# N-Methylpipecolic acid

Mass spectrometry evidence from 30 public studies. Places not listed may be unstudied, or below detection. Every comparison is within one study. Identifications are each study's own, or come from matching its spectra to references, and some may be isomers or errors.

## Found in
- blood plasma (Homo sapiens)  11 studies
- blood serum (Homo sapiens)  6 studies
- urine (Homo sapiens)  3 studies
- blood serum (Mus musculus)  3 studies
- feces (Homo sapiens)  2 studies
- grain (Oryza sativa)  2 studies
- liver (Mus musculus)  1 study
- placenta (Mus musculus)  1 study
- heart (Mus musculus)  1 study
- cecal content (Rattus norvegicus)  1 study
- blood serum (Rattus norvegicus)  1 study
- blood serum (Sus scrofa)  1 study

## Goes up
- Charles River (hyperparasitemia-susceptible) vs Jackson (resistant) vendor mice, in blood serum of 7-week-old female C57BL/6 mice: 2.2-fold (n=6)

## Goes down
- hd4 mutant vs wild type, in dehusked grain of Hassawi red rice (Oryza sativa): 11-fold (n=3)
- multiplex Hd2/Hd4/Hd5/GS3/GN1a/Sd1 mutant vs wild type, in dehusked grain of Hassawi red rice (Oryza sativa): 26-fold (n=3)